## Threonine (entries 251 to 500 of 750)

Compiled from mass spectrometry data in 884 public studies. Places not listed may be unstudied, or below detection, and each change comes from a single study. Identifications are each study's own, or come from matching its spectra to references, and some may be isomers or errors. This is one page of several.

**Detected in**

- H1792 cells (Homo sapiens)  1 study
- colostrum (Homo sapiens)  1 study
- HK-2 cells (Homo sapiens)  1 study
- dried blood spot (Homo sapiens)  1 study
- stomach (Homo sapiens)  1 study
- diabetic foot ulcer (Homo sapiens with Staphylococcus aureus)  1 study
- THLE-2 cells (Homo sapiens)  1 study
- left atrial appendage (Homo sapiens)  1 study
- monocytes (Homo sapiens)  1 study
- synovial fluid (Homo sapiens)  1 study
- thrombus (Homo sapiens)  1 study
- nasal mucosa (Homo sapiens)  1 study
- adipose tissue (Homo sapiens)  1 study
- skin fibroblasts (Homo sapiens)  1 study
- tear fluid (Homo sapiens)  1 study
- platelets (Homo sapiens)  1 study
- A549 cells (Homo sapiens with Alphainfluenzavirus influenzae)  1 study
- glioma cells (Homo sapiens)  1 study
- pluripotent stem cells (Homo sapiens)  1 study
- definitive endoderm (Homo sapiens)  1 study
- kidney (Homo sapiens)  1 study
- biliary organoids (Homo sapiens)  1 study
- Hep3B cells (Homo sapiens)  1 study
- SH-SY5Y cells (Homo sapiens)  1 study
- gastric cancer cell lines (Homo sapiens)  1 study
- AGS cells (Homo sapiens with Helicobacter pylori)  1 study
- AGS cells (Homo sapiens with Helicobacter pylori with Latilactobacillus sakei)  1 study
- corneal epithelial cells (Homo sapiens)  1 study
- corneal epithelial cells (Homo sapiens with Panax notoginseng)  1 study
- A2780/DDP cells (Homo sapiens)  1 study
- H1975 cells (Homo sapiens)  1 study
- breast (Homo sapiens)  1 study
- bronchial epithelial lining fluid (Homo sapiens)  1 study
- Ramos cells (Homo sapiens)  1 study
- B cells (Homo sapiens)  1 study
- B cells (Homo sapiens with Human gammaherpesvirus 4)  1 study
- PC-3M cells (Homo sapiens)  1 study
- ciPTEC cells (Homo sapiens)  1 study
- sweat (Homo sapiens)  1 study
- Calu-3 cells (Homo sapiens)  1 study
- blood plasma (Homo sapiens with Plasmodium falciparum)  1 study
- skin (Homo sapiens)  1 study
- HEK293T cells (Homo sapiens)  1 study
- patient-derived xenograft tumor (Homo sapiens with Mus musculus)  1 study
- breast tumor (Homo sapiens)  1 study
- meconium (Homo sapiens)  1 study
- leukocytes (Homo sapiens)  1 study
- HepaRG cells (Homo sapiens)  1 study
- cerebrospinal fluid (Homo sapiens with Trypanosoma brucei)  1 study
- blood plasma (Homo sapiens with Trypanosoma brucei)  1 study
- MIA PaCa-2 cells (Homo sapiens)  1 study
- SCC13 cells (Homo sapiens)  1 study
- semen (Homo sapiens)  1 study
- MCF-7 cells (Homo sapiens)  1 study
- HSC-3 cells (Homo sapiens)  1 study
- ciPTEC-14.4 cells (Homo sapiens)  1 study
- activated T cells (Homo sapiens)  1 study
- milk (Homo sapiens)  1 study
- glioblastoma xenograft (Homo sapiens with Mus musculus)  1 study
- nasal mucus (Homo sapiens)  1 study
- neuroepithelial stem cells (Homo sapiens)  1 study
- H9 embryonic stem cells (Homo sapiens)  1 study
- MOLT-16 cells (Homo sapiens)  1 study
- regulatory T cells (Homo sapiens)  1 study
- ascending aorta (Homo sapiens)  1 study
- colorectum (Homo sapiens)  1 study
- OVCAR-8 cells (Homo sapiens)  1 study
- 786-O cells (Homo sapiens)  1 study
- pancreas (Homo sapiens)  1 study
- Panc 10.05 cells (Homo sapiens)  1 study
- leaf (Hordeum vulgare)  1 study
- grain (Hordeum vulgare)  1 study
- ISE6 cells (Ixodes scapularis)  1 study
- ISE6 cells (Ixodes scapularis with Anaplasma phagocytophilum)  1 study
- ISE6 cells (Ixodes scapularis with Borrelia burgdorferi)  1 study
- ISE6 cells (Ixodes scapularis with Rickettsia buchneri)  1 study
- mycelium (Kitasatospora aureofaciens)  1 study
- cultured cells (Klebsiella pneumoniae)  1 study
- cultured cells (Komagataella phaffii)  1 study
- cultured cells (Lactiplantibacillus plantarum)  1 study
- promastigotes (Leishmania lainsoni)  1 study
- axenic amastigotes (Leishmania lainsoni)  1 study
- whole plant (Lemna aequinoctialis)  1 study
- shoot (Lotus burttii)  1 study
- shoot (Lotus corniculatus)  1 study
- shoot (Lotus creticus)  1 study
- shoot (Lotus filicaulis)  1 study
- shoot (Lotus tenuis)  1 study
- shoot (Lotus uliginosus)  1 study
- bud (Lycium barbarum)  1 study
- forewing (Lycorma delicatula)  1 study
- anterior insular cortex (Macaca fascicularis)  1 study
- parietal cortex (Macaca fascicularis)  1 study
- primary visual cortex (Macaca fascicularis)  1 study
- blood plasma (Macaca fascicularis with Plasmodium knowlesi)  1 study
- bone marrow plasma (Macaca fascicularis with Plasmodium knowlesi)  1 study
- blood plasma (Macaca mulatta with Plasmodium coatneyi)  1 study
- bone marrow plasma (Macaca mulatta with Plasmodium knowlesi)  1 study
- hemolymph (Macrobrachium rosenbergii)  1 study
- flower bud (Malus domestica)  1 study
- seed (Medicago truncatula)  1 study
- cultured cells (Mesotaenium endlicherianum)  1 study
- cultured cells (Microchloropsis gaditana)  1 study
- cultured cells (Microcystis aeruginosa)  1 study
- intestinal contents (Micropterus salmoides)  1 study
- acute myeloid leukemia cells (Mus musculus)  1 study
- bone marrow mesenchymal stromal cells (Mus musculus)  1 study
- chondrocytes (Mus musculus)  1 study
- duodenal contents (Mus musculus)  1 study
- jejunal contents (Mus musculus)  1 study
- ileal contents (Mus musculus)  1 study
- enthesis interstitial fluid (Mus musculus)  1 study
- lung (Mus musculus with Aspergillus fumigatus)  1 study
- brown adipocytes (Mus musculus)  1 study
- sperm (Mus musculus)  1 study
- skin (Mus musculus)  1 study
- blood (Mus musculus)  1 study
- dorsal skin (Mus musculus)  1 study
- C2C12 cells (Mus musculus)  1 study
- oral squamous cell carcinoma (Mus musculus)  1 study
- femur (Mus musculus)  1 study
- MPC-5 cells (Mus musculus)  1 study
- heart left ventricle (Mus musculus)  1 study
- hepatocellular carcinoma (Mus musculus)  1 study
- eosinophils (Mus musculus)  1 study
- feces (Mus musculus with Rhizopus microsporus)  1 study
- jejunum (Mus musculus)  1 study
- medial prefrontal cortex (Mus musculus)  1 study
- BV-2 cells (Mus musculus)  1 study
- tumor-associated macrophages (Mus musculus)  1 study
- frontal lobe (Mus musculus)  1 study
- feces (Mus musculus with Limosilactobacillus fermentum)  1 study
- 4T1 tumor (Mus musculus)  1 study
- KPC cells (Mus musculus)  1 study
- MSIE cells (Mus musculus)  1 study
- MC3T3-E1 cells (Mus musculus)  1 study
- mammary epithelial organoids (Mus musculus)  1 study
- colorectal tumor (Mus musculus)  1 study
- subcutaneous adipose tissue (Mus musculus)  1 study
- lung (Mus musculus)  1 study
- liver tumor (Mus musculus)  1 study
- proximal tubular epithelial cells (Mus musculus)  1 study
- colonic contents (Mus musculus)  1 study
- J2 macrophages (Mus musculus)  1 study
- J2 macrophages (Mus musculus with Cowpox virus)  1 study
- intestinal contents (Mus musculus with Escherichia coli)  1 study
- stomach (Mus musculus)  1 study
- NIH-3T3 cells (Mus musculus)  1 study
- small intestinal content (Mus musculus)  1 study
- lens (Mus musculus)  1 study
- lens fiber cells (Mus musculus)  1 study
- epididymal white adipose tissue (Mus musculus)  1 study
- skeletal muscle (Mus musculus)  1 study
- visceral white adipose tissue (Mus musculus)  1 study
- embryonic stem cells (Mus musculus)  1 study
- prostate (Mus musculus)  1 study
- placenta (Mus musculus)  1 study
- fetal serum (Mus musculus)  1 study
- urine (Mus musculus)  1 study
- entorhinal cortex (Mus musculus)  1 study
- primary visual cortex (Mus musculus)  1 study
- induced renal tubular epithelial cells (Mus musculus)  1 study
- mIMCD-3 cells (Mus musculus)  1 study
- uterus (Mus musculus)  1 study
- hematopoietic stem cells (Mus musculus)  1 study
- renal cortex (Mus musculus)  1 study
- renal medulla (Mus musculus)  1 study
- immortalized bone marrow-derived macrophages (Mus musculus)  1 study
- striatum (Mus musculus)  1 study
- spleen (Mus musculus)  1 study
- spleen (Mus musculus with Vibrio parahaemolyticus)  1 study
- articular cartilage (Mus musculus)  1 study
- bone marrow stromal cells (Mus musculus)  1 study
- bone marrow monocytes (Mus musculus)  1 study
- cultured cells (Mycobacterium tuberculosis)  1 study
- leaf (Nicotiana tabacum with Bacillus velezensis)  1 study
- leaf (Nicotiana tabacum with Enterobacter hormaechei)  1 study
- cultured cells (Nostoc sp.)  1 study
- head kidney monocytes/macrophages (Oreochromis niloticus)  1 study
- blood serum (Oreochromis niloticus)  1 study
- blood plasma (Oryctolagus cuniculus)  1 study
- longissimus dorsi muscle (Oryctolagus cuniculus)  1 study
- abdominal aorta (Oryctolagus cuniculus)  1 study
- developing grain (Oryza sativa)  1 study
- leaf (Oryza sativa)  1 study
- seedling (Oryza sativa)  1 study
- rumen fluid (Ovis aries)  1 study
- feces (Ovis aries)  1 study
- root (Paeonia lactiflora)  1 study
- fruit (Panax ginseng)  1 study
- root (Panicum virgatum with Laccaria bicolor)  1 study
- feces (Panthera tigris altaica)  1 study
- rhizome (Paris polyphylla)  1 study
- cultured cells (Pasteurella multocida)  1 study
- hepatopancreas (Penaeus vannamei)  1 study
- mycelium (Penicillium italicum)  1 study
- cultured cells (Phaeodactylum tricornutum)  1 study
- mycelium (Phytophthora nicotianae)  1 study
- leaf (Pisum sativum)  1 study
- hemolymph (Plagiodera versicolora)  1 study
- fruiting body (Pleurotus geesteranus)  1 study
- phloem (Populus tremula)  1 study
- cambium (Populus tremula)  1 study
- expanding xylem (Populus tremula)  1 study
- mature xylem (Populus tremula)  1 study
- root (Populus tremula × Populus tremuloides)  1 study
- root (Populus trichocarpa)  1 study
- root (Populus x canescens)  1 study
- root (Populus x canescens with Paxillus involutus)  1 study
- cultured cells (Prochlorococcus marinus)  1 study
- cultured cells (Proteus mirabilis)  1 study
- stem (Prunus mume)  1 study
- stem (Prunus mume with Prunus persica)  1 study
- cultured cells (Pseudomonas aeruginosa)  1 study
- colon contents (Rattus norvegicus)  1 study
- brain (Rattus norvegicus)  1 study
- colon (Rattus norvegicus)  1 study
- lung (Rattus norvegicus)  1 study
- myocardium (Rattus norvegicus)  1 study
- intestinal contents (Rattus norvegicus)  1 study
- trigeminal nucleus caudalis (Rattus norvegicus)  1 study
- urine (Rattus norvegicus)  1 study
- hippocampus (Rattus norvegicus)  1 study
- NRK-49F cells (Rattus norvegicus)  1 study
- feces (Rhinolophus ferrumequinum)  1 study
- callus (Rhododendron bailiense)  1 study
- bark (Salix integra)  1 study
- bark (Salix miyabeana)  1 study
- bark (Salix × jiangsuensis)  1 study
- cultured cells (Salmonella enterica)  1 study
- gill (Scapharca subcrenata)  1 study
- shoot (Secale cereale)  1 study
- intestine (Seriola dumerili)  1 study
- liver (Silurus meridionalis)  1 study
- intestinal contents (Siniperca chuatsi)  1 study
- cultured cells (Skeletonema marinoi)  1 study
- leaf (Solanum habrochaites)  1 study
- glandular trichome (Solanum habrochaites)  1 study
- fruit (Solanum lycopersicum)  1 study
- ovary (Solanum lycopersicum)  1 study
- glandular trichome (Solanum lycopersicum)  1 study
- leaf (Solanum tuberosum)  1 study
- seed (Sorghum bicolor)  1 study
- whole plant (Spirodela polyrhiza)  1 study
- cultured cells (Streptococcus pyogenes)  1 study
- cultured cells (Streptomyces clavuligerus)  1 study
- cultured cells (Streptomyces virginiae)  1 study
- embryo (Strongylocentrotus purpuratus)  1 study
- immature Sertoli cells (Sus scrofa)  1 study
- biceps femoris muscle (Sus scrofa)  1 study